# Sinapic acid

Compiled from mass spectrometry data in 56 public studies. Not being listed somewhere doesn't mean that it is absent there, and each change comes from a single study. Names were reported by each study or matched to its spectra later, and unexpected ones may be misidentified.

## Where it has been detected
• leaf (Arabidopsis thaliana): 4 studies
• feces (Homo sapiens): 4 studies
• seed (Arabidopsis thaliana): 2 studies
• leaf (Arabidopsis thaliana with Pseudomonas syringae): 2 studies
• shoot (Arabidopsis thaliana): 2 studies
• fruit and vegetable juice (Malus domestica with Brassica oleracea with Rubus fruticosus with Citrus aurantiifolia with Zingiber officinale): 2 studies
• cecal contents (Mus musculus): 2 studies
• leaf (Nicotiana tabacum): 2 studies
• leaf (Arabidopsis thaliana with Botrytis cinerea): 1 study
• rosette (Arabidopsis thaliana): 1 study
• seed (Chenopodium album): 1 study
• seed (Chenopodium formosanum): 1 study
• seed (Chenopodium quinoa): 1 study
• leaf (Chimonobambusa quadrangularis): 1 study
• fruit pith (Citrus reticulata): 1 study
• root (Cucurbita pepo): 1 study
• bulbil (Dioscorea polystachya): 1 study
• feces (Felis catus): 1 study
• fine root (Galium mollugo): 1 study
• tempeh (Glycine max with Rhizopus sp.): 1 study
• urine (Homo sapiens): 1 study
• leaf (Hordeum vulgare): 1 study
• fine root (Knautia arvensis): 1 study
• fine root (Lathyrus pratensis): 1 study
• whole plant (Lemna aequinoctialis): 1 study
• fine root (Lotus corniculatus): 1 study
• root (Medicago sativa): 1 study
• leaf (Medicago x varia): 1 study
• fine root (Medicago x varia): 1 study
• root (Monochasma savatieri): 1 study
• feces (Mus musculus): 1 study
• flower (Oldenlandia corymbosa): 1 study
• fruit (Oldenlandia corymbosa): 1 study
• leaf (Oldenlandia corymbosa): 1 study
• root (Oldenlandia corymbosa): 1 study
• stem (Oldenlandia corymbosa): 1 study
• flower (Oldenlandia diffusa): 1 study
• fruit (Oldenlandia diffusa): 1 study
• leaf (Oldenlandia diffusa): 1 study
• root (Oldenlandia diffusa): 1 study
• stem (Oldenlandia diffusa): 1 study
• seed (Oryza sativa): 1 study
• grain (Oryza sativa): 1 study
• fruit (Panax ginseng): 1 study
• rhizome (Paris fargesii): 1 study
• rhizome (Paris forrestii): 1 study
• rhizome (Paris polyphylla var. yunnanensis): 1 study
• root (Peucedanum praeruptorum): 1 study
• leaf (Peucedanum praeruptorum): 1 study
• flower (Peucedanum praeruptorum): 1 study
• fruit (Peucedanum praeruptorum): 1 study
• leaf (Piper sarmentosum): 1 study
• root (Piper sarmentosum): 1 study
• stem (Piper sarmentosum): 1 study
• flower (Piper sarmentosum): 1 study
• fruit (Piper sarmentosum): 1 study
• leaf (Plantago media): 1 study
• fine root (Plantago media): 1 study
• phloem (Populus deltoides): 1 study
• fine root (Prunella vulgaris): 1 study
• leaf (Ranunculus acris): 1 study
• fine root (Ranunculus acris): 1 study
• cecal content (Rattus norvegicus): 1 study
• ovary (Solanum lycopersicum): 1 study
• leaf (Solanum tuberosum): 1 study
• fine root (Taraxacum officinale): 1 study
• leaf (Triticum aestivum): 1 study
• leaf (Zea mays): 1 study
• pasture forage (microbial community): 1 study
• rhizosphere soil (microbial community with Zea mays): 1 study
• rhizosphere (microbial community with Nicotiana tabacum): 1 study
• fermented vegetable (microbial community with Brassica napus with Allium chrysanthum): 1 study

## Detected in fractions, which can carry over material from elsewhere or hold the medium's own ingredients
• cell suspension culture, soluble fraction (Arabidopsis thaliana): 1 study
• leaf surface, surface wash (Arabidopsis thaliana): 1 study
• root exudates (Brassica rapa): 1 study
• flower, culture medium (Dendrobium officinale): 1 study
• root, root exudate (Gardenia jasminoides): 1 study
• root, root exudates (Glycine max): 1 study
• root, root exudates (Musa acuminata): 1 study

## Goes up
• black rice varieties vs brown rice varieties [mature unmilled grains of Asian rice (Oryza sativa) varieties]: 3.3× (n=4)
• red rice varieties vs brown rice varieties [mature unmilled grains of Asian rice (Oryza sativa) varieties]: 1.8× (n=4)
• PEG-6000 osmotic stress (48 h) vs before treatment [leaves of Zea mays B73 seedlings]: 2× (n=3)
• PEG-6000 osmotic stress (96 h) vs before treatment [leaves of Zea mays B73 seedlings]: 3.5× (n=3)
• P. syringae DC3000 vs mock (72 h), wild type Col-0 [leaves of 5-week-old Arabidopsis thaliana plants (Col-0 background)]: 2.5× (n=4)
• P. syringae DC3000 vs mock (72 h), med25 mutant [leaves of 5-week-old Arabidopsis thaliana plants (Col-0 background)]: 2.5× (n=4)
• P. syringae DC3000 vs mock (72 h), cdk8 mutant [leaves of 5-week-old Arabidopsis thaliana plants (Col-0 background)]: 2.4× (n=4)
• med16 mutant vs wild type, both 72 h after P. syringae infection [leaves of 5-week-old Arabidopsis thaliana plants (Col-0 background)]: 1.8× (n=4)
• cdk8 mutant vs wild type, both 72 h after P. syringae infection [leaves of 5-week-old Arabidopsis thaliana plants (Col-0 background)]: 2× (n=4)
• hydrogen-rich water vs water, both with 200 mM NaCl (1 day) [roots of Cucurbita pepo cv. Xinhu 105 seedlings]: 5.8× (n=3)
• 5 d rewatering after drought vs drought, cultivar WL168 [roots of alfalfa (Medicago sativa) seedlings]: 1.5× (n=6)
• high light vs control light, 24 h [leaf rosettes of soil-grown Arabidopsis thaliana Columbia plants]: 1.6× (n=3)
• high light vs control light, 48 h [leaf rosettes of soil-grown Arabidopsis thaliana Columbia plants]: 2× (n=3)
• 27 h vs 15 h imbibition, Col seeds [non-dormant imbibed seeds of Arabidopsis thaliana]: 1.7× (n=3)
• 27 h vs 15 h imbibition, Cvi seeds [non-dormant imbibed seeds of Arabidopsis thaliana]: 1.9× (n=3)
• flowering vs vegetative stage (stem) [stems of Peucedanum praeruptorum plants]: 17× (n=3)
• fruiting vs vegetative stage (stem) [stems of Peucedanum praeruptorum plants]: 22× (n=3)

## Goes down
• expansion stage (115 days) vs initiation stage (70 days) [bulbils of field-grown Tiegun yam (Dioscorea polystachya)]: 5.1× (n=6)
• antibiotic treatment vs untreated [feces of female C57BL/6J mice]: 1.5× (n=8)
• virulent Psm ES4326 vs mock infiltration (48 h), local leaves [infiltrated local rosette leaves of 4-5-week-old Arabidopsis thaliana Col-0 plants]: 3.5× (n=6)
• procera mutant vs wild type, unpollinated, 2 days after anthesis [ovaries of Solanum lycopersicum cv. Micro-Tom plants]: 240× (n=6)
• 1 d rewatering after drought vs drought, cultivar WL168 [roots of alfalfa (Medicago sativa) seedlings]: 1.9× (n=6)
• 14 vs 7 days after flowering, cv. 9311 [developing grains of Oryza sativa indica cv. 9311]: 9.4× (n=4)
• 42 vs 28 days after flowering, cv. Nongken 58 [developing grains of Oryza sativa japonica cv. Nongken 58]: 1.6× (n=4)

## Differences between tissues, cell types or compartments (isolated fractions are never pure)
• flower vs leaf [Oldenlandia corymbosa]: 2.7× lower (n=6)
• flower vs leaf [Oldenlandia diffusa]: 3.8× higher (n=6)
• fruit vs flower [Oldenlandia corymbosa]: 2.2× higher (n=6)
• leaf vs fine root [Galium mollugo]: 21× lower (n=17)
• leaf vs fine root [Lathyrus pratensis]: 20× lower (n=27)
• leaf vs fine root [Taraxacum officinale]: 39× lower (n=25)
• phloem vs leaf, untreated trees [Populus deltoides]: 24× higher (n=3)
• stem vs root [Oldenlandia diffusa]: 2.5× higher (n=6)
• stem vs leaf, vegetative stage [Peucedanum praeruptorum]: 3.9× lower (n=3)